PC 16:0_18:3

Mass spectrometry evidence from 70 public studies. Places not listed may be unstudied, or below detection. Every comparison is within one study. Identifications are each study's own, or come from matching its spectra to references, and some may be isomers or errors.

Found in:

- blood plasma (Homo sapiens)  9 studies
- blood serum (Mus musculus)  9 studies
- blood serum (Homo sapiens)  8 studies
- liver (Mus musculus)  5 studies
- blood plasma (Mus musculus)  2 studies
- blood serum (Rattus norvegicus)  2 studies
- skin (Anas platyrhynchos)  1 study
- root (Arabidopsis thaliana)  1 study
- shoot (Arabidopsis thaliana)  1 study
- leaf (Camellia sinensis)  1 study
- seed (Camellia weiningensis)  1 study
- cultured cells (Candida albicans)  1 study
- leaf (Chimonobambusa quadrangularis)  1 study
- mycelium (Diaporthe nobilis with Bacillus velezensis)  1 study
- head (Drosophila melanogaster)  1 study
- whole body (Drosophila melanogaster)  1 study
- fruit (Fragaria × ananassa)  1 study
- blood plasma (Gallus gallus)  1 study
- blood plasma (Gallus gallus with Mycoplasma synoviae)  1 study
- blood (Homo sapiens)  1 study
- liver (Homo sapiens)  1 study
- HEK293T cells (Homo sapiens)  1 study
- colorectal tumor (Homo sapiens)  1 study
- HEC-1-B cells (Homo sapiens)  1 study
- 786-O xenograft tumor (Homo sapiens with Mus musculus)  1 study
- breast milk (Homo sapiens)  1 study
- bronchial epithelial lining fluid (Homo sapiens)  1 study
- sputum (Homo sapiens)  1 study
- shoot (Lavandula angustifolia)  1 study
- seed (Medicago truncatula)  1 study
- skin wound (Mus musculus)  1 study
- milk (Mus musculus)  1 study
- subcutaneous adipose tissue (Mus musculus)  1 study
- cecal content (Mus musculus)  1 study
- embryonic stem cells (Mus musculus)  1 study
- kidney (Mus musculus)  1 study
- retina (Mus musculus)  1 study
- liver (Silurus meridionalis)  1 study
- backfat (Sus scrofa)  1 study
- heart (Sus scrofa)  1 study
- liver (Sus scrofa)  1 study
- blood serum (Sus scrofa)  1 study
- larva (Tenebrio molitor)  1 study
- larva (Thitarodes xiaojinensis)  1 study
- larva (Thitarodes xiaojinensis with Ophiocordyceps sinensis)  1 study
- anther (Triticum aestivum)  1 study
- berry (Vitis vinifera)  1 study
- leaf (Zea mays)  1 study

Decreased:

- liver of adult male C57BL/6J mice; high-fat diet vs standard diet, wild type: 1.5x (n=5)
- abdominal subcutaneous adipose tissue of C57BL/6J mice; high-fat diet vs normal diet, both with vehicle: 2.2x (n=6)